Title: PC 34:5

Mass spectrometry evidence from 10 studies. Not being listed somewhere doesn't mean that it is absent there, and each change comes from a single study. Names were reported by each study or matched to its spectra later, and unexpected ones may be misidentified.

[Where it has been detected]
root (Arabidopsis thaliana) | 1 study
shoot (Arabidopsis thaliana) | 1 study
seedling (Arabidopsis thaliana) | 1 study
wing (Bombyx mori) | 1 study
young adult (Caenorhabditis elegans) | 1 study
blood plasma (Gadus morhua) | 1 study
blood plasma (Homo sapiens) | 1 study
blood serum (Homo sapiens) | 1 study
ovary (Mytilus edulis) | 1 study
testis (Mytilus edulis) | 1 study
ocean water column (microbial community) | 1 study

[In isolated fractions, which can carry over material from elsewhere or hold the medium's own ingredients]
liver, microsomes (Gadus morhua) | 1 study

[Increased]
ApoD2 knockout vs wild type [wings of Bombyx mori pupae at stage P3]: 2.1× (n=4)

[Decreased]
ahp2,3,5 triple mutant vs wild type, without NaCl [whole 11-day-old Arabidopsis thaliana seedlings grown on agar plates]: 1.5× (n=5)

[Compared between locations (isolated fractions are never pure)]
ovary vs testis [Mytilus edulis]: 2.1× higher (n=43)